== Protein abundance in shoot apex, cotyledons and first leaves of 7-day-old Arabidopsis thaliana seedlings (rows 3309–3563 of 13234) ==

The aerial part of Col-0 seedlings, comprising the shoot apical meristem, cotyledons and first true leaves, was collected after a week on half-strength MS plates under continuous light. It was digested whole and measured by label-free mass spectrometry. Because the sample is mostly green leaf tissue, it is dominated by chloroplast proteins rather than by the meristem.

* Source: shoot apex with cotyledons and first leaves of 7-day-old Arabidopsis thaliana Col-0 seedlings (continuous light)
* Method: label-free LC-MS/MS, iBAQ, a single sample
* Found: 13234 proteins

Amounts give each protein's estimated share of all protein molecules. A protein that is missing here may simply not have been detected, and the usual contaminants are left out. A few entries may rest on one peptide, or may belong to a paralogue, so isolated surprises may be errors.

3309. At5g09620 (Octicosapeptide/Phox/Bem1p family protein)  27 ppm
3310. MS3 (5-methyltetrahydropteroyltriglutamate--homocysteine methyltransferase 3, chloroplastic)  27 ppm
3311. CBSCBSPB3 (CBS domain-containing protein CBSCBSPB3)  27 ppm
3312. TPC1 (Two pore calcium channel protein 1)  27 ppm
3313. IPT9 (tRNA dimethylallyltransferase 9)  27 ppm
3314. SKIP (SNW/SKI-interacting protein)  26 ppm
3315. CLSC5 (Probable methyltransferase At1g29790)  26 ppm
3316. CPK5 (Calcium-dependent protein kinase 5)  26 ppm
3317. At3g02880 (Probable inactive receptor kinase At3g02880)  26 ppm
3318. At3g47590 (Alpha/beta-Hydrolases superfamily protein)  26 ppm
3319. PAP11 (Probable plastid-lipid-associated protein 11, chloroplastic)  26 ppm
3320. At5g48335 (At5g48335)  26 ppm
3321. SYT5 (Synaptotagmin-5)  26 ppm
3322. AL4 (PHD finger protein ALFIN-LIKE 4)  26 ppm
3323. At2g33180 ((thale cress) hypothetical protein)  26 ppm
3324. TOM5 (Mitochondrial import receptor subunit TOM5 homolog)  26 ppm
3325. DRP3A (Dynamin-related protein 3A)  26 ppm
3326. At1g28670 (GDSL esterase/lipase At1g28670)  26 ppm
3327. RECQL1 (ATP-dependent DNA helicase Q-like 1)  26 ppm
3328. GAUT1 (Polygalacturonate 4-alpha-galacturonosyltransferase)  26 ppm
3329. RALFL34 (Protein RALF-like 34)  26 ppm
3330. MCCB (Methylcrotonoyl-CoA carboxylase beta chain, mitochondrial)  26 ppm
3331. At4g37660 (AT4g37660/F19F18_150)  26 ppm
3332. AT3G23570  26 ppm
3333. SUC2 (Sucrose transport protein SUC2)  26 ppm
3334. At1g23440 ((thale cress) hypothetical protein)  26 ppm
3335. AOC1 (Allene oxide cyclase 1, chloroplastic)  26 ppm
3336. ETFB (Electron transfer flavoprotein subunit beta, mitochondrial)  26 ppm
3337. GRF8 (14-3-3-like protein G-BOX factor 14 kappa)  26 ppm
3338. At5g42850 (Thioredoxin-like protein Clot)  26 ppm
3339. SUMO2 (Small ubiquitin-related modifier 2)  26 ppm
3340. At4g12980 (Cytochrome b561 and DOMON domain-containing protein At4g12980)  26 ppm
3341. CYB (Transmembrane emp24 domain-containing protein p24delta4)  26 ppm
3342. At1g55450 (S-adenosyl-L-methionine-dependent methyltransferases superfamily protein)  26 ppm
3343. At5g62290 (Chloride conductance regulatory protein ICln)  26 ppm
3344. FSD3 (Superoxide dismutase [Fe] 3, chloroplastic)  26 ppm
3345. GPP1 ((DL)-glycerol-3-phosphatase 1, mitochondrial)  26 ppm
3346. SEOB (Protein SIEVE ELEMENT OCCLUSION B)  26 ppm
3347. At3g18940 (Uncharacterized protein At3g18940)  26 ppm
3348. OR (Protein ORANGE, chloroplastic)  26 ppm
3349. At3g19810 (Large ribosomal RNA subunit accumulation protein YCED homolog 1, chloroplastic)  26 ppm
3350. TOM7-1 (Mitochondrial import receptor subunit TOM7-1)  26 ppm
3351. AGD8 (Probable ADP-ribosylation factor GTPase-activating protein AGD8)  26 ppm
3352. GAUT9 (Probable galacturonosyltransferase 9)  26 ppm
3353. At5g11330 (FAD-binding domain-containing protein)  26 ppm
3354. TGD3 (Protein TRIGALACTOSYLDIACYLGLYCEROL 3, chloroplastic)  26 ppm
3355. IMPA4 (Importin subunit alpha-4)  26 ppm
3356. PERK1 (Proline-rich receptor-like protein kinase PERK1)  26 ppm
3357. NAPRT1 (Nicotinate phosphoribosyltransferase 1)  26 ppm
3358. TRM9 (tRNA (carboxymethyluridine(34)-5-O)-methyltransferase)  26 ppm
3359. ATS3A (Embryo-specific protein ATS3A)  26 ppm
3360. PEP (RNA-binding KH domain-containing protein PEPPER)  26 ppm
3361. At2g23820 (5'-deoxynucleotidase)  26 ppm
3362. COB (Protein COBRA)  26 ppm
3363. LLP (Lectin-like protein)  26 ppm
3364. IMPA6 (Importin subunit alpha-6)  26 ppm
3365. STY17 (Serine/threonine-protein kinase STY17)  26 ppm
3366. At1g04800 (At1g04800)  26 ppm
3367. ASN3 (Asparagine synthetase [glutamine-hydrolyzing] 3)  26 ppm
3368. HTD1 (Protein HEAT STRESS TOLERANT DWD 1)  26 ppm
3369. At5g03900 (Uncharacterized protein At5g03900, chloroplastic)  26 ppm
3370. RABD1 (Ras-related protein RABD1)  26 ppm
3371. At1g14450 (NADH dehydrogenase [ubiquinone] 1 beta subcomplex subunit 3-B)  26 ppm
3372. At5g14790 (TOG domain-containing protein)  26 ppm
3373. AT4G16200  26 ppm
3374. At5g53070 (Large ribosomal subunit protein bL9c)  26 ppm
3375. At4g15630 (CASP-like protein 1E1)  26 ppm
3376. AGAL2 (Alpha-galactosidase 2)  26 ppm
3377. PMP  26 ppm
3378. At1g27530 (Ubiquitin-fold modifier-conjugating enzyme 1)  25 ppm
3379. FAAH (Fatty acid amide hydrolase)  25 ppm
3380. TMK4 (Receptor-like kinase TMK4)  25 ppm
3381. RPL7D (Large ribosomal subunit protein uL30w)  25 ppm
3382. At4g12790 (GPN-loop GTPase 3)  25 ppm
3383. SS2 (Starch synthase 2, chloroplastic/amyloplastic)  25 ppm
3384. TUBB8 (Tubulin beta-8 chain)  25 ppm
3385. AT3G07750  25 ppm
3386. SAC6 (Phosphoinositide phosphatase SAC6)  25 ppm
3387. At2g38770 (Uncharacterized protein At2g38770)  25 ppm
3388. At5g64816 (Uncharacterized protein At5g64816)  25 ppm
3389. At3g44380 (Water stress and hypersensitive response domain-containing protein)  25 ppm
3390. At1g04680 (Probable pectate lyase 1)  25 ppm
3391. SSRP1 (FACT complex subunit SSRP1)  25 ppm
3392. AAO (L-ascorbate oxidase)  25 ppm
3393. CYP71B5 (Cytochrome P450 71B5)  25 ppm
3394. XBCP3  25 ppm
3395. AT3G56430  25 ppm
3396. RBP47B (Polyadenylate-binding protein RBP47B)  25 ppm
3397. HPAT1 (Hydroxyproline O-arabinosyltransferase 1)  25 ppm
3398. OEP7 (Outer envelope membrane protein 7)  25 ppm
3399. CYP71 (Peptidyl-prolyl cis-trans isomerase CYP71)  25 ppm
3400. At4g14360 (Probable methyltransferase PMT3)  25 ppm
3401. AT3G08600  25 ppm
3402. PANK2 (Pantothenate kinase 2)  25 ppm
3403. At2g05310 (Transmembrane protein)  25 ppm
3404. G6PD6 (Glucose-6-phosphate 1-dehydrogenase 6, cytoplasmic)  25 ppm
3405. MAM3 (Methylthioalkylmalate synthase 3, chloroplastic)  25 ppm
3406. At2g35790 ((thale cress) hypothetical protein)  25 ppm
3407. At1g51730 (Ubiquitin-conjugating enzyme family protein)  25 ppm
3408. At5g17165 (Late embryogenesis abundant protein At5g17165)  25 ppm
3409. ECT4 (YTH domain-containing protein ECT4)  25 ppm
3410. BSK2 (Serine/threonine-protein kinase BSK2)  25 ppm
3411. IPK2a (Inositol polyphosphate multikinase alpha)  25 ppm
3412. TOM20-3 (Mitochondrial import receptor subunit TOM20-3)  25 ppm
3413. AT1G36390  25 ppm
3414. EXL2 (Protein EXORDIUM-like 2)  25 ppm
3415. MCCA (Methylcrotonoyl-CoA carboxylase subunit alpha, mitochondrial)  25 ppm
3416. At1g75040 (Pathogenesis-related protein 5)  25 ppm
3417. At1g66530 (Arginine--tRNA ligase, cytoplasmic)  25 ppm
3418. CRRSP55 (Cysteine-rich repeat secretory protein 55)  25 ppm
3419. At5g14680 (Adenine nucleotide alpha hydrolases-like superfamily protein)  25 ppm
3420. At5g02890 (HXXXD-type acyl-transferase family protein)  25 ppm
3421. At3g20230 (Ribosomal L18p/L5e family protein)  25 ppm
3422. At5g49555 (Pyridine nucleotide-disulfide oxidoreductase domain-containing protein 2)  25 ppm
3423. At1g11820 (Glucan endo-1,3-beta-glucosidase 1)  25 ppm
3424. JAL20 (Jacalin-related lectin 20)  25 ppm
3425. ABCC1 (ABC transporter C family member 1)  25 ppm
3426. AT5G02710  25 ppm
3427. At2g25950 (PITH domain protein (DUF1000))  25 ppm
3428. At5g58090 (Glucan endo-1,3-beta-glucosidase 6)  25 ppm
3429. ARGAH1 (Arginase 1, mitochondrial)  25 ppm
3430. At4g02860 (Uncharacterized protein At4g02860)  25 ppm
3431. At3g05280 (Protein YIP)  25 ppm
3432. PUB1 (Probable ubiquitin conjugation factor E4)  25 ppm
3433. NRPB2 (DNA-directed RNA polymerase II subunit 2)  25 ppm
3434. IPS3 (Probable inositol 3-phosphate synthase isozyme 3)  25 ppm
3435. At1g72880 (AT1G72880 protein)  25 ppm
3436. SAC7 (Phosphoinositide phosphatase SAC7)  25 ppm
3437. RBG4 (Glycine-rich RNA-binding protein 4, mitochondrial)  25 ppm
3438. PGDH2 (D-3-phosphoglycerate dehydrogenase 2, chloroplastic)  25 ppm
3439. PECT1 (Ethanolamine-phosphate cytidylyltransferase)  24 ppm
3440. At3g03270 ((thale cress) hypothetical protein)  24 ppm
3441. At1g02080 (Uncharacterized protein At1g02080)  24 ppm
3442. At5g38890 (At5g38890)  24 ppm
3443. PCNA2 (Proliferating cell nuclear antigen 2)  24 ppm
3444. RPI1 (Probable ribose-5-phosphate isomerase 1)  24 ppm
3445. At1g31850 (Probable methyltransferase PMT20)  24 ppm
3446. At4g23730 (glucose-6-phosphate 1-epimerase)  24 ppm
3447. At4g27390 (Uncharacterized protein AT4g27390)  24 ppm
3448. At1g21080 (At1g21080/T22I11_9)  24 ppm
3449. TTG1 (Protein TRANSPARENT TESTA GLABRA 1)  24 ppm
3450. AAE5 (Probable acyl-activating enzyme 5, peroxisomal)  24 ppm
3451. ISA1 (Isoamylase 1, chloroplastic)  24 ppm
3452. At1g19450 (Sugar transporter ERD6-like 4)  24 ppm
3453. MAEA (Protein MAEA homolog)  24 ppm
3454. FPGS2 (Folylpolyglutamate synthase)  24 ppm
3455. At1g28680 ((thale cress) hypothetical protein)  24 ppm
3456. RH21 (DEAD-box ATP-dependent RNA helicase 21)  24 ppm
3457. AIR3 (Subtilisin-like protease SBT5.3)  24 ppm
3458. At4g32605 (AT4G32605 protein)  24 ppm
3459. ABH1 (Nuclear cap-binding protein subunit 1)  24 ppm
3460. At5g50100 (Uncharacterized protein At5g50100, chloroplastic)  24 ppm
3461. YAO (U3 snoRNP-associated protein-like YAO)  24 ppm
3462. At4g17260 (L-lactate dehydrogenase)  24 ppm
3463. At5g64030 (Probable methyltransferase PMT26)  24 ppm
3464. BGAL6 (Beta-galactosidase 6)  24 ppm
3465. XTH28 (Probable xyloglucan endotransglucosylase/hydrolase protein 28)  24 ppm
3466. SNF4 (Sucrose nonfermenting 4-like protein)  24 ppm
3467. At2g20020 (CRS2-associated factor 1, chloroplastic)  24 ppm
3468. WAV2 (Alpha/beta hydrolase domain-containing protein WAV2)  24 ppm
3469. AT4G10750  24 ppm
3470. AT3G50590  24 ppm
3471. At4g02725 (At4g02725)  24 ppm
3472. LRS1  24 ppm
3473. At3g61200 (Thioesterase domain-containing protein)  24 ppm
3474. MIND1 (Septum site-determining protein minD homolog, chloroplastic)  24 ppm
3475. DF1 (Trihelix transcription factor DF1)  24 ppm
3476. RPL10A (Large ribosomal subunit protein uL16z)  24 ppm
3477. PXN (Peroxisomal nicotinamide adenine dinucleotide carrier)  24 ppm
3478. AT14A  24 ppm
3479. At2g02050 (NADH dehydrogenase [ubiquinone] 1 beta subcomplex subunit 7)  24 ppm
3480. GLCAK1 (Glucuronokinase 1)  24 ppm
3481. BON2 (Protein BONZAI 2)  24 ppm
3482. NFYC9 (Nuclear transcription factor Y subunit C-9)  24 ppm
3483. At4g20830 (Berberine bridge enzyme-like 19)  24 ppm
3484. FXG1 (Alpha-L-fucosidase 3)  24 ppm
3485. At3g05100 (Methyltransferase type 12 domain-containing protein)  24 ppm
3486. KTI5 (Kunitz trypsin inhibitor 5)  24 ppm
3487. ABA2 (Xanthoxin dehydrogenase)  24 ppm
3488. CKL2 (Casein kinase 1-like protein 2)  24 ppm
3489. At4g35850 (Pentatricopeptide repeat-containing protein At4g35850, mitochondrial)  24 ppm
3490. UBA2 (Ubiquitin-activating enzyme E1 2)  24 ppm
3491. At1g23100 (Protein groES)  24 ppm
3492. PATL6 (Patellin-6)  24 ppm
3493. UPL2 (E3 ubiquitin-protein ligase UPL2)  24 ppm
3494. PCMP-A2 (Pentatricopeptide repeat-containing protein At4g18520, chloroplastic)  24 ppm
3495. RAD23B (Ubiquitin receptor RAD23b)  24 ppm
3496. AAE17 (Probable acyl-activating enzyme 17, peroxisomal)  24 ppm
3497. CCB4 (Protein COFACTOR ASSEMBLY OF COMPLEX C SUBUNIT B CCB4, chloroplastic)  24 ppm
3498. RAR1 (Cysteine and histidine-rich domain-containing protein RAR1)  24 ppm
3499. PNSB3 (Photosynthetic NDH subunit of subcomplex B 3, chloroplastic)  24 ppm
3500. NUP93A (Nuclear pore complex protein NUP93A)  24 ppm
3501. OTU5 (OVARIAN TUMOR DOMAIN-containing deubiquitinating enzyme 5)  24 ppm
3502. CBSDUF1 (DUF21 domain-containing protein At4g14240)  24 ppm
3503. At2g39795 (Uncharacterized protein At2g39795, mitochondrial)  24 ppm
3504. 2ODDC23.1 (Homoarginine-6-hydroxylase 2-ODD-C23.1)  24 ppm
3505. At2g34310 (Uncharacterized protein)  24 ppm
3506. COX6A (Cytochrome c oxidase subunit 6a, mitochondrial)  24 ppm
3507. AT1G29820  23 ppm
3508. At1g26460 (Pentatricopeptide repeat-containing protein At1g26460, mitochondrial)  23 ppm
3509. At1g29840 (Alpha/beta-Hydrolases superfamily protein)  23 ppm
3510. AGD7 (ADP-ribosylation factor GTPase-activating protein AGD7)  23 ppm
3511. ACT11 (Actin-11)  23 ppm
3512. SR45 (Serine/arginine-rich splicing factor SR45)  23 ppm
3513. ETFA (Electron transfer flavoprotein subunit alpha, mitochondrial)  23 ppm
3514. PER39 (Peroxidase 39)  23 ppm
3515. ISA3 (Isoamylase 3, chloroplastic)  23 ppm
3516. AT3G15690  23 ppm
3517. At5g65250 (Transmembrane protein)  23 ppm
3518. ENODL9 (Early nodulin-like protein 9)  23 ppm
3519. At2g34810 (Berberine bridge enzyme-like 16)  23 ppm
3520. HMA1 (Probable cadmium/zinc-transporting ATPase HMA1, chloroplastic)  23 ppm
3521. S-ACP-DES5 (Stearoyl-[acyl-carrier-protein] 9-desaturase 5, chloroplastic)  23 ppm
3522. TRM82  23 ppm
3523. At5g18420 (CCR4-NOT transcription complex subunit 11)  23 ppm
3524. NUDT20 (Nudix hydrolase 20, chloroplastic)  23 ppm
3525. ABCC14 (ABC transporter C family member 14)  23 ppm
3526. At4g28740 (LOW PSII ACCUMULATION-like protein)  23 ppm
3527. NUDT26 (Nudix hydrolase 26, chloroplastic)  23 ppm
3528. ILL4 (IAA-amino acid hydrolase ILR1-like 4)  23 ppm
3529. IQD2 (Protein IQ-DOMAIN 2)  23 ppm
3530. AGM1 (Arabinogalactan O-methyltransferase 1)  23 ppm
3531. At2g32600 (At2g32600/T26B15.16)  23 ppm
3532. At5g28740 (Uncharacterized protein)  23 ppm
3533. At1g08160 (Uncharacterized protein At1g08160)  23 ppm
3534. SMT3 (24-methylenesterol C-methyltransferase 3)  23 ppm
3535. AXR4 (Protein AUXIN RESPONSE 4)  23 ppm
3536. SEC10a (Exocyst complex component SEC10a)  23 ppm
3537. At5g20660 (Zn-dependent exopeptidases superfamily protein)  23 ppm
3538. CURT1D (Protein CURVATURE THYLAKOID 1D, chloroplastic)  23 ppm
3539. FACT (Fatty alcohol:caffeoyl-CoA acyltransferase)  23 ppm
3540. DRP3B (Dynamin-related protein 3B)  23 ppm
3541. XCP2 (Cysteine protease XCP2)  23 ppm
3542. At1g64500 (F1N19.7)  23 ppm
3543. APL2 (Glucose-1-phosphate adenylyltransferase large subunit 2, chloroplastic)  23 ppm
3544. At3g60810 ((thale cress) hypothetical protein)  23 ppm
3545. AT3G13000  23 ppm
3546. At4g19880 (Uncharacterized protein At4g19880)  23 ppm
3547. AT1G10300  23 ppm
3548. STY46 (Serine/threonine-protein kinase STY46)  23 ppm
3549. At1g80500 (Trafficking protein particle complex subunit 2)  23 ppm
3550. CEP3 (KDEL-tailed cysteine endopeptidase CEP3)  23 ppm
3551. NPF8.3 (Protein NRT1/ PTR FAMILY 8.3)  23 ppm
3552. At2g31410 (Coiled-coil domain-containing protein 86)  23 ppm
3553. VTE4 (Tocopherol O-methyltransferase, chloroplastic)  23 ppm
3554. PTEN2A (Phosphatidylinositol 3,4,5-trisphosphate 3-phosphatase and protein-tyrosine-phosphatase PTEN2A)  23 ppm
3555. CYP71B6 (Cytochrome P450 71B6)  23 ppm
3556. HRD3A (ERAD-associated E3 ubiquitin-protein ligase component HRD3A)  23 ppm
3557. AT2G47960  23 ppm
3558. GALAK (Galacturonokinase)  23 ppm
3559. At3g02740 (Peptidase A1 domain-containing protein)  23 ppm
3560. KIN13B (Kinesin-like protein KIN-13B)  23 ppm
3561. GPX5 (Probable glutathione peroxidase 5)  23 ppm
3562. WLIM2B (LIM domain-containing protein WLIM2b)  23 ppm
3563. At3g52390 (At3g52390)  23 ppm